# Effect of storage temperature (12 °C vs 5 °C) on sugarbeet (Beta vulgaris) taproot metabolites after 40 days

Sugarbeet taproots from greenhouse plants were stored for 40 days in humid chambers at 12 °C or 5 °C, one chamber per temperature. Individual roots were then profiled by untargeted liquid chromatography–tandem mass spectrometry. 5 °C is favourable for storing beet, whereas 12 °C speeds respiration and sucrose loss. Cold also induces stress responses and vernalization in this biennial root.

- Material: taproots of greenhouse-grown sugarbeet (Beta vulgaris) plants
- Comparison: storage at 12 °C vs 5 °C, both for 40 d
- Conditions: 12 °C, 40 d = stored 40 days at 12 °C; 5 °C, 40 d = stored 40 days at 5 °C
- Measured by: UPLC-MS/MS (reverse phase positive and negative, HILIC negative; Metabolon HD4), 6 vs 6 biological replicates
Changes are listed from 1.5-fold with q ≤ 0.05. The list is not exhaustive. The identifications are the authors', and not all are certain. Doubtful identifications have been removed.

Of 313 compounds compared, 10 were higher and 31 lower in “12 °C, 40 d” than in “5 °C, 40 d”.

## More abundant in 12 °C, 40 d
- 3-Phosphoglyceric acid; 6.2×, q=0.003
- Pyroglutamic acid; 3×, q=0.04
- Xylose; 3×, q=0.01
- N-Acetylglucosamine or N-Acetylgalactosamine; 2.6×, q=0.02
- 1-Methyladenosine; 2.2×, q=0.009
- Phenylalanine; 2.1×, q=0.0001
- Ribitol; 2×, q=0.04
- N-Acetylalanine; 1.6×, q=0.03
- Mannose; 1.6×, q=0.01
- myo-Inositol; 1.5×, q=0.03

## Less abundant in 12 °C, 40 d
- FA 18:3; 4×, q=0.002
- MG 18:1; 4×, q=0.01
- LPE 18:1; 3.5×, q=0.02
- Raffinose; 3.4×, q=0.005
- MGDG 18:3_18:3 (tentative); 3.4×, q=0.01
- Linoleoyl ethanolamide; 3.1×, q=0.02
- Linoleic acid; 3.1×, q=0.007
- PC 18:1_18:2 (tentative); 3×, q=0.007
- PG 16:0_18:2; 2.9×, q=0.004
- PC 18:2_18:3 (tentative); 2.6×, q=0.01
- Galactinol; 2.6×, q=0.03
- DG 18:1_18:2; 2.4×, q=0.007
- PE 18:1_18:2 (tentative); 2.4×, q=0.01
- 3-Methyl-2-oxovaleric acid; 2.4×, q=0.03
- LPE 16:0; 2.3×, q=0.01
- MG 16:0; 2.3×, q=0.01
- PE 18:2_18:2 (tentative); 2.2×, q=0.009
- PC 16:0_18:3 (tentative); 2.2×, q=0.02
- MG 18:2; 2.2×, q=0.02
- PC 16:0_18:1; 2.2×, q=0.02
- PE 16:0_18:1; 2.1×, q=0.01
- PE 16:0_18:2; 2.1×, q=0.007
- PE 18:1_18:1; 2.1×, q=0.02
- PC 18:2_18:2; 1.9×, q=0.02
- DG 18:2_18:3 (tentative); 1.9×, q=0.01
- Adenosine 2'-phosphate; 1.7×, q=0.05
- PA 18:2_18:3 (tentative); 1.7×, q=0.02
- DG 18:2_18:2 (tentative); 1.6×, q=0.04
- PA 18:1_18:2 (tentative); 1.6×, q=0.02
- Leu-Gly; 1.6×, q=0.03
- Glucose 6-phosphate; 1.5×, q=0.04

Many membrane-related lipids are lower at 12 °C, including phosphatidylcholines, phosphatidylethanolamines, diacylglycerols, monoacylglycerols and free linoleic and linolenic acids. Raffinose and galactinol are lower at 12 °C, consistent with greater activity of the cold-associated raffinose pathway at 5 °C. 3-Phosphoglyceric acid is about sixfold higher at 12 °C.